**Metabolites detected in Escherichia coli BL21 cell-free expression lysates**

Cell-free expression lysates are crude extracts of Escherichia coli that keep the machinery for transcription and translation, so proteins can be made in a tube without living cells. These lysates came from BL21 cells grown in a rich tryptone–yeast extract medium with or without added glucose, broken by sonication and cleared by centrifugation. Some lysates were also given a 'runoff' incubation at 37 °C and then dialysed. This common step is meant to let ribosomes finish translating and release the cells' own messenger RNA, and to remove small molecules. Small molecules were measured by two-dimensional gas chromatography–mass spectrometry after chemical derivatization.

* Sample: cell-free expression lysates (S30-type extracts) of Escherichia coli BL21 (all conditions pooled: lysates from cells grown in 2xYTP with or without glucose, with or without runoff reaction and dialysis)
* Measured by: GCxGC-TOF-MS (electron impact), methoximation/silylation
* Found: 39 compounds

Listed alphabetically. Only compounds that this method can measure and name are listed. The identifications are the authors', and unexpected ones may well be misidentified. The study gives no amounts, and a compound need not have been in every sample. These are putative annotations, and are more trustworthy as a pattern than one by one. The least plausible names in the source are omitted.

* 2'-Deoxyguanosine
* Adenine
* Alanine
* Aspartic acid
* beta-Alanine
* Cadaverine
* Deoxyadenosine
* Ethanolamine
* Fumaric acid
* Glutamic acid
* Glyceric acid
* Glycerol
* Glycerol 2-phosphate
* Glycine
* Hypoxanthine
* Inosine
* Isoleucine
* Lactic acid
* Lauric acid
* Leucine
* Myristic acid
* N-Acetylputrescine
* Nicotinamide
* Nicotinic acid
* Pantothenic acid
* Phosphate
* Proline
* Putrescine
* Pyroglutamic acid
* Ribose
* Spermidine
* Succinic acid
* Threonine
* Thymine
* Tryptophan
* Tyrosine
* Uracil
* Valine
* Xanthine

The detected compounds are mostly amino acids, nucleobases and nucleosides, polyamines such as putrescine, spermidine and cadaverine, and small organic acids from central metabolism, which are all typical of bacterial cytoplasm. Glutamate is a component of the dialysis buffer, so its presence partly reflects processing rather than the cells alone. No amounts are given, so this is a list of what was detected, not a ranking.